Title: Polar metabolites in plasma of C57BL/6J mice on a control diet

Blood plasma was taken from C57BL/6J mice fed a control diet for 12 weeks. In the last 4 weeks they also received sham injections, so they serve as the reference group in a study of a diet that induces metabolic dysfunction-associated steatotic liver disease (MASLD). Metabolites were extracted with acetonitrile and methanol, separated by hydrophilic interaction chromatography and detected by untargeted mass spectrometry in negative ion mode.

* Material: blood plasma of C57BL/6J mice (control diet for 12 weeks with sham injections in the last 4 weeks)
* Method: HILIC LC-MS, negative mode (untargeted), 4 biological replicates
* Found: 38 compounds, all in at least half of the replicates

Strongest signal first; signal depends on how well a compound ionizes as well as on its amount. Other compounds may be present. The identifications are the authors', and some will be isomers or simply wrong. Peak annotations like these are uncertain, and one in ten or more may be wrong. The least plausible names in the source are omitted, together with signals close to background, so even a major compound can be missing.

* Lactic acid
* Inosine
* Allantoin
* p-Cresol sulfate
* Sulfate
* Xanthine
* Phosphate
* LPE 22:6
* LPE 18:2
* 3-Hydroxybutyric acid
* Cholesterol sulfate
* Taurine
* LPE 18:1
* Pantothenic acid
* Arginine
* 4-Hydroxyphenyllactic acid
* Citrulline
* Uric acid
* Serine
* Glyceric acid
* Pseudouridine
* Hexanoylglycine
* Deoxyuridine
* Thymidine
* Anserine
* 12,13-DiHOME
* S1P
* Deoxycholic acid
* Linoleic acid
* Cystine
* Carnosine
* N-Glycolylneuraminic acid
* 1-Methylhistidine
* Taurocholic acid
* Phosphoethanolamine
* Muricholic acid
* Methionine sulfoxide
* Palmitoleic acid

Lactic acid dominates the signal, as expected for a negatively charged, abundant circulating metabolite. Purine breakdown products (inosine, xanthine, allantoin, uric acid) and the gut microbial product p-cresol sulfate rank highly. Bile acids, including the rodent-specific muricholic acid and taurocholic acid, are detected at lower intensity.